**Metabolites detected in mouse feces by positive-mode HILIC LC-MS**

Mice were studied as a model of prediabetes, and feces were taken from controls, prediabetic animals and prediabetic animals supplemented with a Bifidobacterium longum strain. The strain was chosen because this species was linked to insulin resistance in obese humans, and its effects were proposed to act through bile acid metabolism. Untargeted liquid chromatography-mass spectrometry in positive ion mode was used, and the names reported across all groups together are listed here without amounts.

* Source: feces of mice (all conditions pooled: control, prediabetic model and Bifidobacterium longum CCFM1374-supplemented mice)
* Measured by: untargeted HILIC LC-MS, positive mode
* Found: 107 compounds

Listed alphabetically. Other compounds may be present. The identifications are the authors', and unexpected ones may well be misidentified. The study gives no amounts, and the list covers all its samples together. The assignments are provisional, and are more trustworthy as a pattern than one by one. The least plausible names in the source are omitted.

* 1-Methylguanine
* 1-Methylnicotinamide
* 3-Hydroxyanthranilic acid
* 4-Guanidinobutanoic acid
* 5'-Methylthioadenosine
* 5-Aminopentanoic acid
* Adenosine
* Ala-Arg
* Ala-Pro
* Ala-Ser
* Ala-Thr
* Arg-Gln
* Arg-Gly
* Arg-His
* Arg-Phe
* Arg-Pro
* Arg-Thr
* Arg-Val
* Asn-Ile
* Asn-Pro
* Asparagine
* Biliverdin
* CAR 12:0
* CAR 14:0
* CAR 14:1
* CAR 16:0
* CAR 16:1
* CAR 18:0
* CAR 18:1
* CAR 18:2
* Carnitine
* Choline
* Citrulline
* Creatine
* Deoxyadenosine
* Deoxycytidine
* Deoxyguanosine
* DG 18:2_18:2
* FA 18:3
* Glutamine
* Gly-Pro
* Glycerophosphocholine
* Guanosine
* Histidine
* Inosine
* Leu-Ala
* Leu-Gly
* Leu-Met
* Leu-Trp
* LPC 16:0
* LPC 16:1
* LPC 18:1
* LPC 18:2
* LPC 20:4
* LPC O-16:0
* LPE 16:1
* LPE 18:0
* LPE 18:1
* Lys-Ala
* Lys-Glu
* Lys-Gly
* Lys-Ile
* Lys-Pro
* Lys-Thr
* Lys-Val
* Lysine
* Met-Pro
* Methionine sulfoxide
* MG 18:1
* N-Acetylarginine
* N-Acetylcadaverine
* N-Acetylputrescine
* N1-Methyl-2-pyridone-5-carboxamide
* N6,N6,N6-Trimethyllysine
* Nicotinamide
* Nicotinic acid
* PC 16:0_20:4
* PC 16:0_22:6
* Phe-Ala
* Phe-Arg
* Phe-Gly
* Phe-Leu
* Phe-Phe
* Phe-Pro
* Phe-Val
* Phenylalanine
* Pipecolic acid
* Pro-Pro
* Pro-Val
* Pyridoxamine
* Pyridoxine
* Riboflavin
* Serine
* Stachydrine
* Tauro-gamma-muricholic acid
* Taurocholic acid
* Thiamine
* Threonine
* Trimethylamine N-oxide
* Tryptamine
* Tryptophan
* Tyrosine
* Uridine
* Urocanic acid
* Val-Pro
* Val-Val
* Xanthine

Positive-mode detection captures many nitrogen-containing compounds here, including acylcarnitines, lysophospholipids, nucleosides, B vitamins and basic dipeptides that contain arginine or lysine. Stachydrine is a plant betaine that most likely comes from the chow, and trimethylamine N-oxide and N-acetylated polyamines reflect host and microbial metabolism. The list covers all groups combined.